**Plasma small metabolites in young men before and after a 45-minute strenuous hike in wildland firefighter gear**

Wildland firefighters carried full gear of 9 to 20 kg on a 45-minute strenuous hike over hilly terrain. Plasma was collected before the hike and within 10 minutes of finishing, and polar metabolites and free fatty acids were measured by GC-MS after derivatization. During sustained exercise, adipose triacylglycerol is broken down into free fatty acids, which fuel working muscle, and glycerol.

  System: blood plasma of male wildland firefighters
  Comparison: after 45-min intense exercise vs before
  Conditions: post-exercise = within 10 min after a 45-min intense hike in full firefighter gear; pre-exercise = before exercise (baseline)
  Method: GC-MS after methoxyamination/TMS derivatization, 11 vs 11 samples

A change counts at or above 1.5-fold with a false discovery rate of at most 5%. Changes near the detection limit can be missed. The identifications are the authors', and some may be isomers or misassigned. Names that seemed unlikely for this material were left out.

Of 78 compounds compared, 7 were higher and none lower in “post-exercise” than in “pre-exercise”.

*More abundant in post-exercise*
  Oleic acid: 2.8×, 11/11 agree
  Malic acid: 2.4×, 11/11 agree
  Glycerol: 2.2×, 11/11 agree
  Myristic acid: 2.1×, 11/11 agree
  Palmitic acid: 2×, 11/11 agree
  3-Hydroxybutyric acid: 1.8×, 11/11 agree
  Glutamic acid: 1.6×, 11/11 agree

The rises include free oleic, palmitic and myristic acids together with glycerol. All are products of triacylglycerol breakdown, pointing to active fat mobilization. The ketone body 3-hydroxybutyric acid and the TCA-cycle intermediate malic acid also increased, consistent with greater fatty acid oxidation during the effort.